# Colon-content lipids (positive ion mode) in Trichinella spiralis-infected versus uninfected C57BL/6 mice

Male C57BL/6 mice were infected with Trichinella spiralis and compared with uninfected mice 8 days later, during the intestinal phase of infection when the worms cause gut inflammation and changes in the gut microbiota. Lipids in colon contents were profiled by reverse-phase LC-MS/MS in positive ion mode.

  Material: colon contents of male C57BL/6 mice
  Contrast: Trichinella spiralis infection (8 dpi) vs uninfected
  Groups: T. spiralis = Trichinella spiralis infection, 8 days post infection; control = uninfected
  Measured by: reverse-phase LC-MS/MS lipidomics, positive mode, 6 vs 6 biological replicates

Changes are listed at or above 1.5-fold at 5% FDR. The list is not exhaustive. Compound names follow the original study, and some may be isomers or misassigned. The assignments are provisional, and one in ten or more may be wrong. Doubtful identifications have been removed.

Of 133 compounds compared, 24 were higher and 14 lower in “T. spiralis” than in “control”.

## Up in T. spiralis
  CE 20:4  24-fold
  SM 40:2;O2  11-fold
  SM 36:0;O2  9.3-fold
  SM 38:2;O2  9.1-fold
  LPC 22:6  7.6-fold
  SM 40:0;O2  7.5-fold
  SM 36:1;O2  7.4-fold
  HexCer 18:0;O2/18:0;O  7.2-fold
  HexCer 18:1;O2/18:0  5.9-fold
  CE 22:6  5.9-fold
  HexCer 18:0;O2/22:0  5.4-fold
  SM 32:1;O2  5.1-fold
  SM 42:1;O2  4.8-fold
  LPC O-18:0  4.4-fold
  SM 42:2;O2  4.2-fold
  SM 34:2;O2  3.7-fold
  SM 40:1;O2  3.6-fold
  SM 34:1;O2  3.4-fold
  Cer 18:0;O2/22:0  2.9-fold
  DG 18:1_20:4  2.8-fold
  SM 42:0;O2  2.8-fold
  PC 36:6  2.6-fold
  PG 18:1_18:2  2.4-fold
  DG 14:0_18:2  2.4-fold

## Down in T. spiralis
  PE 35:1  19-fold
  PE 35:2  13-fold
  PG 16:0_16:1  9.7-fold
  PG 18:1_18:1  6.5-fold
  PE 16:0_18:2  4.6-fold
  PE 16:0_22:5  4.2-fold
  PE 17:0_18:1  3.3-fold
  PG 16:0_16:0  2.9-fold
  PC O-32:0  2.8-fold
  PE 15:0_18:1  2.7-fold
  PE 16:0_17:0  2.3-fold
  PE 18:0_18:1  2.1-fold
  DG 16:0_18:0  1.8-fold
  HexCer 18:0;O2/16:0;O  1.7-fold

The increases are mainly sphingomyelins and hexosylceramides, together with CE 20:4, CE 22:6 and LPC 22:6, lipids typical of host membranes and plasma. Many decreases are PE and PG species, including odd-chain ones with 15:0 or 17:0 chains that are characteristic of gut bacteria. Because colon contents mix host, microbial and dietary material, the rises may partly reflect host cells or exudate entering the lumen of the inflamed gut.